## Blood plasma metabolites of older Han Chinese men compared with women (HILIC, positive mode)

Plasma was collected from older Han Chinese adults in an elderly cohort in western China, in a study of aging and sarcopenia. Participants had no cancer or other serious illness. Polar metabolites were measured by untargeted HILIC mass spectrometry in positive mode, and the men's samples are compared here with the women's.

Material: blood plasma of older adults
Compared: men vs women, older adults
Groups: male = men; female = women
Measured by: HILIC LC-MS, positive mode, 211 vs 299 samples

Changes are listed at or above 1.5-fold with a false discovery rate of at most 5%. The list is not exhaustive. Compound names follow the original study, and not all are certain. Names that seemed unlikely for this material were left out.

Of 77 compounds tested, none was higher and 1 lower in “male” than in “female”.

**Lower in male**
Creatine  1.8x, 195/211 agree, q=1e-30

Creatine differs, and it is lower in men's plasma. Creatine is made mainly in the kidney and liver and is taken up largely by skeletal muscle, so sex differences in muscle mass and uptake may contribute. Most of the other measured polar metabolites show little difference between the sexes.